# Lipids detected in mouse brain by positive-mode reversed-phase LC-MS/MS

Whole brains from 8-week-old male C57BL/6J mice were extracted with a single-phase methanol/chloroform solvent. The extracts were profiled by reversed-phase liquid chromatography with collision-induced dissociation tandem mass spectrometry in positive ion mode, which favours choline lipids, ceramides and neutral lipids.

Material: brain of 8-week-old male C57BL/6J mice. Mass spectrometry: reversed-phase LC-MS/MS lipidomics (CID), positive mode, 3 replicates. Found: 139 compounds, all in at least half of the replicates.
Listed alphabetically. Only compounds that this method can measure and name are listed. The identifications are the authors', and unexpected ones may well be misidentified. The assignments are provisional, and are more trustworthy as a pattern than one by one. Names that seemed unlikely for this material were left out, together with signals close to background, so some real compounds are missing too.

AHexCer (O-16:0)18:1;O2/18:0;O
AHexCer (O-16:0)18:1;O2/20:0;O
AHexCer (O-16:0)18:1;O2/22:0;O
AHexCer (O-16:0)18:1;O2/22:1;O
AHexCer (O-18:0)18:1;O2/24:0;O
CAR 12:0
CAR 14:0
Cer 18:0;O2/20:0
Cer 18:0;O2/20:0;O
Cer 18:0;O2/22:0
Cer 18:0;O2/23:0;O
Cer 18:0;O2/24:0
Cer 18:0;O2/24:0;O
Cer 18:1;O2/18:0
Cer 18:1;O2/18:1
Cer 18:1;O2/20:0
Cer 18:1;O2/20:1
Cer 18:1;O2/22:0
Cer 18:1;O2/22:1
Cer 18:1;O2/23:0
Cer 18:1;O2/23:1
Cer 18:1;O2/24:1
Cer 18:1;O2/24:2
Cer 18:1;O2/25:0
Cer 18:1;O2/25:1
Cer 18:1;O2/26:0
Cer 18:1;O2/26:1
Cer 20:1;O2/18:0
Coenzyme Q10
HexCer 18:1;O2/18:0
HexCer 18:1;O2/18:0;O
HexCer 18:1;O2/20:0
HexCer 18:1;O2/20:0;O
HexCer 18:1;O2/21:0;O
HexCer 18:1;O2/22:0
HexCer 18:1;O2/22:0;O
HexCer 18:1;O2/22:1
HexCer 18:1;O2/23:0
HexCer 18:1;O2/23:1
HexCer 18:1;O2/23:1;O
HexCer 18:1;O2/24:1;O
HexCer 18:1;O2/24:2
HexCer 18:1;O2/25:0
HexCer 18:1;O2/25:0;O
HexCer 18:1;O2/26:0
HexCer 18:1;O2/26:0;O
LPC 14:0
LPC 18:0
LPC 18:1
LPC 20:1
LPE 18:0
LPE 20:1
LPE 20:4
LPE 22:6
LPE O-18:1
LPE O-18:2
PC 15:0_16:0
PC 16:0_17:0
PC 16:0_17:1
PC 16:0_18:2
PC 16:0_20:3
PC 16:0_22:0
PC 16:0_24:0
PC 16:0_36:5
PC 16:0_36:6
PC 16:1_22:6
PC 18:0_18:0
PC 18:0_18:1
PC 18:0_20:3
PC 18:0_20:4
PC 18:0_22:4
PC 18:0_26:0
PC 18:1_20:1
PC 18:1_23:0
PC 18:1_24:0
PC 18:1_24:1
PC 18:1_26:0
PC 18:1_26:1
PC 20:1_20:1
PC O-32:1
PC O-34:1
PC O-36:1
PC O-36:2
PE 16:0_18:0
PE 16:0_18:1
PE 18:0_18:1
PE 18:0_20:1
PE 18:0_22:4
PE 18:0_22:5
PE 18:0_22:6
PE 18:1_18:1
PE 20:4_22:6
PE P-16:0_16:0
PE P-16:0_22:4
PE P-18:0_16:0
PE P-18:0_18:1
PE P-18:0_20:0
PE P-18:0_20:1
PE P-18:0_22:0
PE P-18:0_22:1
PE P-18:0_22:4
PE P-18:0_24:1
PE P-18:1_18:1
PE P-18:1_20:1
PS 18:0_18:1
PS 18:0_20:1
PS 18:0_20:4
PS 18:1_18:1
PS 18:1_22:6
PS 22:4_22:6
PS 22:6_22:6
SM 18:0;O2/18:0
SM 18:1;O2/19:0
SM 18:1;O2/21:0
SM 18:1;O2/22:0
SM 18:1;O2/23:1
SM 18:1;O2/24:0
SM 18:2;O2/18:0
SM 38:0;O2
SM 40:0;O2
SM 42:0;O2
SPB 20:1;O2
ST 27:1;O
ST 27:2;O
TG 16:0_16:0_20:4
TG 16:0_16:0_22:6
TG 16:0_17:0_18:0
TG 16:0_18:0_20:1
TG 16:0_18:0_20:4
TG 16:0_18:0_22:6
TG 16:0_18:1_20:4
TG 16:0_18:1_22:6
TG 16:0_22:6_22:6
TG 18:0_18:0_20:4
TG 18:0_18:0_22:6
TG 18:0_18:1_18:1
TG 18:0_18:1_20:4
TG 18:0_20:4_20:4
TG 18:0_20:4_22:6

Hexosylceramides and ceramides with saturated, monounsaturated and hydroxylated very-long chains are numerous, as expected from myelin galactosylceramides. Acylated hexosylceramides and many ethanolamine plasmalogens are detected, as are phosphatidylcholines with very-long-chain acyl groups.